**Ala-Asn**

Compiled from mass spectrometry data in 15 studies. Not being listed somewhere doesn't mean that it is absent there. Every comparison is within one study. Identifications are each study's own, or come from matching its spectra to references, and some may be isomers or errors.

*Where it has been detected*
- intestinal contents (Acrossocheilus fasciatus)  1 study
- cecal contents (Gallus gallus)  1 study
- leaf (Ginkgo biloba)  1 study
- leaf (Glycine max)  1 study
- root (Glycine max)  1 study
- seed (Glycine max)  1 study
- stem (Glycine max)  1 study
- colon (Homo sapiens)  1 study
- feces (Homo sapiens)  1 study
- cecal contents (Mus musculus)  1 study
- feces (Mus musculus)  1 study
- 4T1 tumor (Mus musculus)  1 study
- colon contents (Mus musculus)  1 study
- longissimus dorsi muscle (Oryctolagus cuniculus)  1 study
- longissimus dorsi muscle (Ovis aries)  1 study

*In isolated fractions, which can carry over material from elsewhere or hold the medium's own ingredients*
- cultured cells, culture medium (Enterococcus faecium)  1 study
- cultured cells, culture medium (Limosilactobacillus fermentum)  1 study

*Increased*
- left-sided tubular adenocarcinoma vs matched normal colon [left colon tissue from colorectal cancer patients]: 1.7× (n=10)

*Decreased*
- Sphingomonas paucimobilis-conditioned vs uninoculated LB medium [LB broth culture supernatant for Sphingomonas paucimobilis]: 3.1× (n=3)